Title: Heart metabolites in ERRα knockout versus wild-type male FVB mice

Whole hearts from 15-week-old male mice lacking the nuclear receptor ERRα (Esrra) were compared with hearts from wild-type mice of the same FVB background by untargeted UPLC-MS/MS. ERRα, working with PGC-1 coactivators, switches on genes for fatty-acid oxidation, the TCA cycle and oxidative phosphorylation. Its loss is expected to impair how the heart uses fat as fuel.

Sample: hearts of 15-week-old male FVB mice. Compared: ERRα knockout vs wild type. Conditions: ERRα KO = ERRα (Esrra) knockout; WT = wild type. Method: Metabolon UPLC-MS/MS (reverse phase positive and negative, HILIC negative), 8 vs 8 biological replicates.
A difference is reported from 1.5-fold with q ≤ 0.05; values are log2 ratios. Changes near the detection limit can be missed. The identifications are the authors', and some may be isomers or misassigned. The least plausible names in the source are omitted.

Of 543 compounds tested, 30 were higher and 66 lower in “ERRα KO” than in “WT”.

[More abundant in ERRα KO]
3-(3-Hydroxyphenyl)propionic acid sulfate: +2.7; ADP-ribose: +2.3; AICAR: +2.1; Fructose: +1.7; 4-Vinylphenol sulfate: +1.4; SM 18:1;O2/18:1 or SM 18:2;O2/18:0: +1.2; MG 22:6 (tentative): +1.2; Acetyl-CoA: +1.2; Acetylcholine: +1.1; myo-Inositol: +1.1; Glycerophosphoethanolamine: +1.1.
2-Methylcitric acid or Homocitric acid: +1.1; 1,5-Anhydroglucitol: +1.0; SM 38:2;O2 (tentative): +1.0; Kynurenine: +0.9; 5-Methyluridine: +0.9; 2-Hydroxyglutaric acid: +0.9; Glycerophosphocholine: +0.8; Biopterin: +0.8; Coenzyme A: +0.7; 3-Hydroxymyristic acid: +0.7; Dehydroascorbic acid: +0.6.
3-Hydroxyhexadecanoic acid: +0.6; 3'-Dephospho-acetyl-CoA: +0.6; Ophthalmic acid: +0.6; Phe-Gly: +0.6; CDP-ethanolamine: +0.6; C-Glycosyltryptophan: +0.6; SM 18:1;O2/18:0: +0.6; Guanosine: +0.6.

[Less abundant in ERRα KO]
p-Cresol sulfate: -2.6; Hippuric acid: -2.5; Benzoylcarnitine (tentative): -2.2; Pyruvic acid: -1.9; PC 18:2_20:4 (tentative): -1.6; Adenosine 2'-phosphate: -1.6; LPI 18:2 (tentative): -1.4; LPI 18:1 (tentative): -1.4; Glycerol 3-phosphate: -1.2; Hypotaurine: -1.2; LPC 18:2: -1.2; Phenylacetylglycine: -1.1; LPE 18:2 (tentative): -1.1; LPC 20:4 (tentative): -1.1; 12-HEPE: -1.0; PC P-16:0/18:2 (tentative): -1.0; LPG 18:2 (tentative): -1.0; FA 20:3: -1.0; LPI 20:4 (tentative): -0.9; LPA 20:4: -0.9; Adenosine 3',5'-diphosphate: -0.9; 4-Hydroxybutyric acid: -0.9; Mead acid: -0.9; LPG 18:0: -0.8.
12-HETE: -0.8; 2-Hydroxydecanoic acid: -0.8; Histidine: -0.8; LPC 18:1: -0.8; Spermine: -0.8; Serine: -0.8; N-Acetylasparagine: -0.8; Isobutyrylcarnitine: -0.8; MG 20:3: -0.7; 3'-AMP: -0.7; 9,10-DiHOME: -0.7; Lysine: -0.7; Methylsuccinoylcarnitine: -0.7; LPE P-18:1 (tentative): -0.7; 5-HETE: -0.7; CAR 18:2 (tentative): -0.7; Nonadecanoic acid: -0.7; LPC 16:1 (tentative): -0.7; CAR 18:1: -0.7; ADMA or SDMA: -0.7; Glutamine: -0.7; 13-HODE or 9-HODE: -0.7; FA 20:1: -0.7; FA 19:1: -0.7.
Riboflavin: -0.7; Glycerophosphoinositol (tentative): -0.7; S-Sulfocysteine: -0.7; Glutaric acid: -0.6; FA 22:3: -0.6; Ketoleucine: -0.6; PE 18:2_18:2 (tentative): -0.6; Argininosuccinic acid: -0.6; Anserine: -0.6; Homoarginine: -0.6; FA 22:5: -0.6; CAR 3:0;DC: -0.6; FA 22:2: -0.6; LPG 18:1 (tentative): -0.6; Imidazolelactic acid: -0.6; EPA: -0.6; FA 22:4: -0.6; LPC 18:3 (tentative): -0.6.

Many lysophospholipids, long-chain acylcarnitines, polyunsaturated fatty acids and their oxidised products are lower in knockout hearts, while ADP-ribose, AICAR and acetyl-CoA are higher. The largest shifts in hippuric acid, p-cresol sulfate and 3-(3-hydroxyphenyl)propionic acid sulfate involve metabolites made by gut microbes from diet. These may reflect differences in microbiota or housing more than heart metabolism.